Title: Metabolites in fasting blood plasma of healthy adults, positive-ion LC-MS

Fasting venous plasma from healthy adult controls in a Parkinson's disease study was extracted with acetonitrile and methanol. It was analysed by reverse-phase liquid chromatography and high-resolution mass spectrometry in positive ion mode. Compounds were named by database matching, so identities are putative.

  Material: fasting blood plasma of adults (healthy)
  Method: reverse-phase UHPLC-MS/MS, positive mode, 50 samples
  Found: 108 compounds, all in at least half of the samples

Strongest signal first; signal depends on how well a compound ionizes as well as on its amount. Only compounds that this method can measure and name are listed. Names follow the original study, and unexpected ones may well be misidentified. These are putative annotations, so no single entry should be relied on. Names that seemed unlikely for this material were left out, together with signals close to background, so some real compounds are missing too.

rank	metabolite
1	PC 18:0_18:2
2	PC 16:0_20:4
3	PC 16:0_18:2
4	LPC 16:0
5	PC 16:0_18:1
6	PC 18:0_20:4
7	LPC 18:2
8	LPC 18:0
9	PC 18:0_20:3
10	PC 16:0_20:5
11	LPC 20:4
12	LPC 18:1
13	PC 18:0_22:5
14	LPC 22:6
15	LPC 20:3
16	CAR 2:0
17	Carnitine
18	PC 16:0_16:1
19	LPC 17:0
20	PC 16:0_16:0
21	PE P-18:0/20:4
22	SM 18:1;O2/14:0
23	Valine
24	(4E,15Z)-Bilirubin
25	LPC P-16:0
26	LPC 14:0
27	Proline
28	LPE 18:2
29	LPC O-16:0
30	LPC 18:3
31	CAR 10:1
32	Leucine
33	LPC 22:5
34	Isoleucine
35	LPE 18:0
36	CAR 18:1
37	Glycochenodeoxycholic acid
38	LPE 20:4
39	DG 18:0_18:2
40	LPE 22:6
41	CAR 16:0
42	CAR 8:0
43	LPE 16:0
44	PE P-18:0/22:6
45	LPE 18:1
46	MG 18:1
47	LPC 20:2
48	CAR 3:0
49	CAR 4:0
50	Phenylacetylglutamine
51	DG 18:1_18:2
52	Glycerophosphocholine
53	PE 18:0_22:6
54	4-Hydroxyproline
55	LPE P-16:0
56	LPC 20:1
57	CAR 12:0
58	Pipecolic acid
59	PC 14:0_16:0
60	Creatine
61	DG 18:0_20:4
62	CAR 5:0
63	S1P
64	CAR 6:0
65	Creatinine
66	gamma-Glu-Leu
67	LPE P-18:0
68	Glycocholic acid
69	Deoxycarnitine
70	CAR 14:0
71	Isocitric acid
72	Cholic acid
73	Sphingosine
74	Glutamic acid
75	Dimethylarginine
76	Glutarylcarnitine
77	Glu-Val
78	Alanine
79	Glu-Ile
80	gamma-Glu-Val
81	Phosphate
82	Trimethylamine N-oxide
83	gamma-Glu-Tyr
84	Uracil
85	Biliverdin
86	N2,N2-Dimethylguanosine
87	Palmitoylethanolamide
88	Methionine sulfoxide
89	Hippuric acid
90	1-Methyladenosine
91	Ornithine
92	N1-Acetylspermidine
93	Kynurenic acid
94	3-Aminoisobutyric acid
95	Cytidine
96	3-Carboxy-4-methyl-5-pentyl-2-furanpropanoic acid
97	N-Acetyltryptophan
98	Taurine
99	Trigonelline
100	4-Pyridoxic acid
101	CAR 4:0;OH
102	Enterolactone
103	Picolinic acid
104	Gly-Leu
105	N-Acetyltyrosine
106	Pyridoxine
107	Dopamine 3-O-sulfate
108	Gly-Phe

Phosphatidylcholines and lysophosphatidylcholines dominate, reflecting the phospholipids of plasma lipoproteins. Carnitine and short- to long-chain acylcarnitines form a clear series, and free amino acids such as valine, proline, leucine and isoleucine are also prominent.